## Isobutyl acetate

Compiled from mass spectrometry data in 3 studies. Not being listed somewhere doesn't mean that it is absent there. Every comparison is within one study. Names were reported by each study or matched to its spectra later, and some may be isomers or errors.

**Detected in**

- fruit (Cucumis melo) — 1 study
- wine (Vitis vinifera with Saccharomyces cerevisiae with Torulaspora delbrueckii with Lachancea thermotolerans with Pichia kluyveri with Metschnikowia pulcherrima with Starmerella bacillaris with Kazachstania aerobia) — 1 study
- cheese (microbial community with Bos taurus) — 1 study

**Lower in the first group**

- Debaryomyces hansenii omitted vs complete community, day 24, in model smear-ripened cheese made from pasteurized cow's milk with a defined yeast and bacterial community: 4.7-fold (n=3, technical repeats)
- Debaryomyces hansenii omitted vs complete community, day 31, in model smear-ripened cheese made from pasteurized cow's milk with a defined yeast and bacterial community: 9.3-fold (n=3, technical repeats)
- ripening day 31 vs day 7, complete community, in model smear-ripened cheese made from pasteurized cow's milk with a defined yeast and bacterial community: 12-fold (n=3, technical repeats)